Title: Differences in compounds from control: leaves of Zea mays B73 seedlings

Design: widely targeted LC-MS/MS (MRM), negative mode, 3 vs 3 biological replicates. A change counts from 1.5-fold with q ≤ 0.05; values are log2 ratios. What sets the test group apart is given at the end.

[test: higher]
{"compound": "Abscisic acid", "log2_ratio": "+3.2", "consistent_replicates": "3/3"}
{"compound": "Raffinose (tentative)", "log2_ratio": "+3.0", "consistent_replicates": "3/3"}
{"compound": "Tryptophan", "log2_ratio": "+2.4", "consistent_replicates": "3/3"}
{"compound": "Glycerophosphoinositol", "log2_ratio": "+2.0", "consistent_replicates": "3/3"}
{"compound": "Glucose (tentative)", "log2_ratio": "+2.0", "consistent_replicates": "3/3"}
{"compound": "Ribulose 5-phosphate", "log2_ratio": "+1.7", "consistent_replicates": "3/3"}
{"compound": "Glycerophosphoglycerol", "log2_ratio": "+1.6", "consistent_replicates": "3/3"}
{"compound": "Sucrose 6-phosphate", "log2_ratio": "+1.4", "consistent_replicates": "3/3"}
{"compound": "Trehalose 6-phosphate", "log2_ratio": "+1.1", "consistent_replicates": "3/3"}
{"compound": "Sucrose (tentative)", "log2_ratio": "+1.1", "consistent_replicates": "3/3"}
{"compound": "Sinapic acid", "log2_ratio": "+1.0", "consistent_replicates": "3/3"}
{"compound": "Galactinol", "log2_ratio": "+0.9", "consistent_replicates": "3/3"}

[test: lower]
{"molecule": "2-Isopropylmalic acid", "log2_ratio": -1.9, "consistent_replicates": "3/3"}
{"molecule": "3-Isopropylmalic acid (tentative)", "log2_ratio": -1.5, "consistent_replicates": "3/3"}
{"molecule": "Phenylpyruvic acid", "log2_ratio": -1.0, "consistent_replicates": "3/3"}
{"molecule": "Salicylic acid 2-O-glucoside", "log2_ratio": -0.9, "consistent_replicates": "3/3"}
{"molecule": "Malic acid (tentative)", "log2_ratio": -0.8, "consistent_replicates": "3/3"}
{"molecule": "Phosphoethanolamine", "log2_ratio": -0.8, "consistent_replicates": "3/3"}
{"molecule": "Malonic acid", "log2_ratio": -0.7, "consistent_replicates": "3/3"}
{"molecule": "4-Hydroxybenzaldehyde", "log2_ratio": -0.7, "consistent_replicates": "3/3"}
{"molecule": "gamma-Glu-Cys", "log2_ratio": -0.6, "consistent_replicates": "3/3"}

The comparison: PEG-6000 osmotic stress (48 h) vs before treatment. Maize B73 seedlings were exposed to PEG-6000, a large polymer that lowers external water potential and imposes drought-like stress. After 48 h their leaves were compared with leaves sampled before treatment. The extracts were profiled by widely targeted LC-MS/MS in negative ion mode.

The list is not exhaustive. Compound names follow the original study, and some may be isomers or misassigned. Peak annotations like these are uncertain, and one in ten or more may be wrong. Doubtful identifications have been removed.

Abscisic acid rises about 9-fold. Sugars that protect cells against dehydration, or act as sugar signals, also increase: raffinose (about 8-fold), glucose, sucrose, sucrose 6-phosphate, trehalose 6-phosphate and galactinol. The leucine-pathway intermediates 2- and 3-isopropylmalic acid fall, and the baseline is a pre-treatment sample, so two days of growth are also part of the difference.